**Serum metabolites of normal-chow-fed Sprague-Dawley rats (positive ion mode)**

Serum from Sprague-Dawley rats on standard chow was profiled by untargeted hydrophilic interaction (HILIC) LC-MS in positive ionisation mode. These rats are the healthy reference in a study of high-fat diet-induced fatty liver disease.

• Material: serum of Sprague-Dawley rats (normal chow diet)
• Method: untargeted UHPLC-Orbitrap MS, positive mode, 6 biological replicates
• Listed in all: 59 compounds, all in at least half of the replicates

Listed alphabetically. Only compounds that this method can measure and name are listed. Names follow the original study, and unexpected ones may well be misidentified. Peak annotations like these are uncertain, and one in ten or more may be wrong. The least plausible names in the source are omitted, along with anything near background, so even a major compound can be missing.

• 1-Methylnicotinamide
• 3-Methylglutarylcarnitine
• 3-Methylhistidine
• Betaine
• Biliverdin
• CAR 10:0
• CAR 10:1
• CAR 14:2
• CAR 16:0
• CAR 16:0;OH
• CAR 18:1
• CAR 18:2
• CAR 3:0
• CAR 4:0
• CAR 4:0;OH
• CAR 5:0
• CAR 6:0
• CAR 8:0
• Carnitine
• Ergothioneine
• gamma-Glu-Ala
• gamma-Glu-Gln
• gamma-Glu-Val
• Glycerophosphocholine
• Histidine
• Hyocholic acid
• Ile-Ala
• Ile-Ser
• LPC 14:0
• LPC 15:0
• LPC 16:1
• LPC 17:0
• LPC 18:2
• LPC 20:0
• LPC 20:1
• LPC 20:4
• LPC O-16:0
• LPC O-18:0
• LPC O-18:1
• LPI 20:4
• Lys-Ile
• N-Acetylarginine
• N2-Acetyllysine
• Ophthalmic acid
• PC 16:0_18:1
• PC 16:0_20:4
• PC 18:0_20:4
• PC 18:1_18:1
• PE 18:2_18:2
• Phosphocholine
• Pro-Gln
• Pro-Phe
• Pro-Val
• Pyridoxal
• SM 18:1;O2/18:1
• Taurochenodeoxycholic acid
• Thiamine
• Trigonelline
• Tyr-Ser

The list is rich in acylcarnitines from C3 to C18, lysophosphatidylcholines and phosphatidylcholines, together with gamma-glutamyl dipeptides, betaine, carnitine and the diet-derived antioxidant ergothioneine.